Effect of Rhizoma Drynariae total flavonoids on serum metabolites of ovariectomized rats (negative mode)

Total flavonoids of Rhizoma Drynariae are an extract of the rhizome of a fern used in Chinese medicine to treat bone disorders. Ovariectomized female Sprague-Dawley rats, a model of estrogen-deficiency osteoporosis, received the extract at 67.5 mg/kg per day or no treatment. Their serum was compared by untargeted reverse-phase LC-MS in negative ion mode.

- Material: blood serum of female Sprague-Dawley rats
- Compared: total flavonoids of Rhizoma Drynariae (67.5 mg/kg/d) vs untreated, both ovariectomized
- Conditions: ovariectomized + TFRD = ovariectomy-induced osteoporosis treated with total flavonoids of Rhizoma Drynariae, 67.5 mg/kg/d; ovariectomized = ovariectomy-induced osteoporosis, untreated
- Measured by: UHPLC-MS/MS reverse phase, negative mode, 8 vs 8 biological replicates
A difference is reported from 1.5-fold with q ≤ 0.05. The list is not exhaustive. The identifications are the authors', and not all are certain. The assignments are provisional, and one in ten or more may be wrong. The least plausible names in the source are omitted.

Of 52 compounds tested, 6 were higher and 4 lower in “ovariectomized + TFRD” than in “ovariectomized”.

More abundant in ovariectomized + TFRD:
- Glycochenodeoxycholic acid  8.8-fold, 8/8 agree
- Glycocholic acid  8.3-fold, 8/8 agree
- 3-(3-Hydroxyphenyl)propanoic acid  3-fold, 8/8 agree
- Hexadecanedioic acid  2.2-fold, 8/8 agree
- 4-Acetamidobutanoic acid  2-fold, 8/8 agree
- Aspartic acid  1.6-fold, 8/8 agree

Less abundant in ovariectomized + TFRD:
- Genistein  5.6-fold, 7/8 agree
- Phenylacetylglutamine  2.9-fold, 8/8 agree
- Glucuronic acid  2.1-fold, 8/8 agree
- Adenine  2-fold, 8/8 agree

Glycine-conjugated bile acids, glycochenodeoxycholic and glycocholic acid, are much higher with treatment. For glycochenodeoxycholic acid the treated level is close to that of sham-operated rats, so this reads as a reversal of an ovariectomy-associated drop. The lower genistein in treated animals concerns a soy isoflavone that is most likely from the diet.